**Phosphatidylcholines, lysophosphatidylcholines and acylcarnitines in bone marrow plasma of macaques during Plasmodium knowlesi infection**

Bone marrow was aspirated from the iliac crest of macaques, mostly long-tailed macaques (Macaca fascicularis), inoculated with Plasmodium knowlesi sporozoites. The fluid was spun to obtain marrow plasma. Samples span several time points and necropsy, covering a failed first inoculation and a successful second one. Lipids and acylcarnitines were quantified with a targeted flow-injection tandem mass spectrometry kit that reports lipids by total carbon and double-bond number.

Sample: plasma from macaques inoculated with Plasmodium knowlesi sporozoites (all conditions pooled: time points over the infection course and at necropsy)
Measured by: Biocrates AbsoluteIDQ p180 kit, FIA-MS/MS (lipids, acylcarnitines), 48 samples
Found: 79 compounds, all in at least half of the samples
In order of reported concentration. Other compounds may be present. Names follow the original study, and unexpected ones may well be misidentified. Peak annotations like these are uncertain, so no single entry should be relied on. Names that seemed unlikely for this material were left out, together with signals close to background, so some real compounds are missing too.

PC 34:2; PC 36:2; PC 34:1; PC 36:3; PC 38:6; PC 36:4; PC 38:4; Carnitine; PC 40:6; LPC 16:0; PC 38:3; PC 38:5; PC 36:1; CAR 2:0; PC 32:0; PC O-36:2; LPC 18:2; PC 40:5; PC 34:3; PC O-38:5; LPC 18:1; PC 36:5; PC O-38:4; PC O-36:4.
PC 32:1; PC O-34:2; PC O-34:1; PC O-38:6; PC O-40:6; PC O-36:5; PC O-36:1; PC O-36:3; PC 38:0; PC 40:4; PC O-38:2; PC 36:0; PC O-40:5; PC O-38:3; PC O-34:3; PC 32:2; PC O-38:0; PC O-32:1; PC 30:0; LPC 20:4; PC O-40:4; PC 38:1; PC O-42:5; LPC 16:1.
LPC 17:0; PC O-34:0; PC O-38:1; CAR 3:0; PC O-40:1; PC O-40:3; LPC 20:3; PC O-40:2; PC 42:5; PC O-32:2; PC 40:2; PC 42:6; PC 40:3; PC O-42:1; PC O-36:0; PC 36:6; PC 34:4; PC O-42:3; PC O-42:2; PC O-42:4; PC 42:2; PC 42:1; PC 42:4; PC 32:3.
CAR 5:0; PC 30:2; CAR 3:0;O2 or CAR 4:0;O; CAR 6:0 or CAR 4:1;DC; CAR 16:0; CAR 14:1; CAR 18:2.

The profile resembles ordinary plasma: PC 34:2 and PC 36:2 dominate, followed by other diacyl phosphatidylcholines and LPC 16:0. Free carnitine and acetylcarnitine are the main carnitine species. Marrow aspirates contain peripheral blood, so marrow plasma is partly diluted with circulating plasma.